Effect of low-dose paeonol on fecal metabolites of mice with DSS colitis

Male BALB/c mice given 3% dextran sulfate sodium in drinking water for seven days were also gavaged twice daily with paeonol at 50 mg/kg. Paeonol is a small phenolic compound from the root bark of tree peony and is reported to have anti-inflammatory activity. Feces from these mice were compared with those of mice given DSS and vehicle only, using a targeted UPLC-MS/MS metabolite panel.

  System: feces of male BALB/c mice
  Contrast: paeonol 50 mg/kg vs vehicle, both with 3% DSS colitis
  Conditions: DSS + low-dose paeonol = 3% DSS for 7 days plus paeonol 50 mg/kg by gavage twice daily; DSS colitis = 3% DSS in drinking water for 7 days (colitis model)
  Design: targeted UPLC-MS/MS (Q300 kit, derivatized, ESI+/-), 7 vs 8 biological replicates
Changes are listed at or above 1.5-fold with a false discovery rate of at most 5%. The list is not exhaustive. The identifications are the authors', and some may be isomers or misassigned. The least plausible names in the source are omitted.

Of 146 compounds tested, 24 were higher and 20 lower in “DSS + low-dose paeonol” than in “DSS colitis”.

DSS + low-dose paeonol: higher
  Isolithocholic acid  33x, 7/7 agree
  Lithocholic acid  15x, 7/7 agree
  3-Hydroxyphenylacetic acid  6.8x, 7/7 agree
  Glycodeoxycholic acid  6x, 7/7 agree
  Hydrocinnamic acid  4.5x, 7/7 agree
  omega-Muricholic acid  4.1x, 7/7 agree
  Isobutyric acid  3.9x, 7/7 agree
  Hydroxyphenyllactic acid  3.9x, 7/7 agree
  Propionic acid  3.5x, 7/7 agree
  alpha-Linolenic acid  3.4x, 7/7 agree
  Taurochenodeoxycholic acid  3.3x, 7/7 agree
  3-Hydroxyisovaleric acid  2.7x, 7/7 agree
  beta-Muricholic acid  2.6x, 7/7 agree
  Homoserine  2.5x, 7/7 agree
  Phenyllactic acid  2.4x, 7/7 agree
  Hyodeoxycholic acid  2.4x, 7/7 agree
  3-(3-Hydroxyphenyl)-3-hydroxypropanoic acid  2.3x, 7/7 agree
  Citramalic acid  2.1x, 7/7 agree
  Homovanillic acid  1.9x, 7/7 agree
  GABA  1.8x, 7/7 agree
  Myristic acid  1.8x, 7/7 agree
  Suberic acid  1.8x, 7/7 agree
  EPA  1.7x, 7/7 agree
  3-Methyladipic acid  1.7x, 7/7 agree

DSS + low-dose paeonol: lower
  2-Aminobutyric acid  4.1x, 7/7 agree
  Histidine  3.4x, 7/7 agree
  Cholic acid  3.3x, 7/7 agree
  Arachidonic acid  3.1x, 7/7 agree
  Valine  3x, 6/7 agree
  Dimethylglycine  2.8x, 6/7 agree
  Fructose  2.4x, 7/7 agree
  Pyroglutamic acid  2.4x, 7/7 agree
  2-Hydroxybutyric acid  2.4x, 7/7 agree
  Lactic acid  2.4x, 7/7 agree
  3-Hydroxybutyric acid  2.3x, 7/7 agree
  2-Hydroxy-3-methylbutyric acid  2.3x, 7/7 agree
  Alanine  2.3x, 7/7 agree
  Glutamic acid  2.1x, 7/7 agree
  Adrenic acid  2.1x, 7/7 agree
  FA 22:5  1.9x, 7/7 agree
  Dihomo-gamma-linolenic acid  1.9x, 7/7 agree
  Citrulline  1.8x, 7/7 agree
  Phenylpyruvic acid  1.7x, 7/7 agree
  3-Methyl-2-oxobutanoic acid  1.5x, 7/7 agree

Isolithocholic and lithocholic acid, secondary bile acids made by gut bacteria, rise most strongly with paeonol. Several microbial phenolic acids (3-hydroxyphenylacetic, hydrocinnamic, phenyllactic and hydroxyphenyllactic acid) and the short-chain fatty acids propionic and isobutyric acid also rise. Both groups had colitis, so these differences reflect how paeonol modifies the colitic state, not a comparison with healthy mice.